== Fecal metabolites in functional constipation compared with healthy adults (HILIC LC-MS, negative mode) ==

Stool from adults with functional constipation, collected before any Spirulina treatment, was compared with stool from healthy adults recruited over the same period. Functional constipation is a chronic disorder of infrequent or difficult bowel movements with no structural cause, and slower colonic transit changes how long gut microbes act on their contents. Polar fecal metabolites were measured by untargeted HILIC LC-MS in negative ion mode.

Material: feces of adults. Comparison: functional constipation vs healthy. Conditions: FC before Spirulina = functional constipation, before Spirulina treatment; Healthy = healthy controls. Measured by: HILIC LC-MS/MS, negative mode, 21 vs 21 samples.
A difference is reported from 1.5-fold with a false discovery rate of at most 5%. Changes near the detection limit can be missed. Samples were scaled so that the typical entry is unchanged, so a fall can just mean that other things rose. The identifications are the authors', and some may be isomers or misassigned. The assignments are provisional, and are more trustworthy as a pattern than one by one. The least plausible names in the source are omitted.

Of 175 compounds tested, 5 were higher and 9 lower in “FC before Spirulina” than in “Healthy”.

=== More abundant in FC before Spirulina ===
molecule	fold_change
LPE 16:1	3.4×
Fructose 6-phosphate	2.4×
Glutamine	1.9×
LPE 18:1	1.8×
FMN	1.6×

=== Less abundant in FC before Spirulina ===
compound	fold_change
Orotic acid	3.6×
2-Hydroxyisocaproic acid	3.5×
Indole-3-carboxaldehyde	3.3×
Thymine	3×
N-Acetylmuramic acid	2.5×
Pseudouridine	2.2×
Uracil	2×
Glycine	1.8×
Alanine	1.7×

Several compounds are lower in constipation, including pyrimidine bases and related compounds (orotic acid, thymine, uracil, pseudouridine) and the microbial metabolites 2-hydroxyisocaproic acid and indole-3-carboxaldehyde. LPE 16:1 shows the largest rise. Patients and controls are different people, so differences in diet and medication may contribute.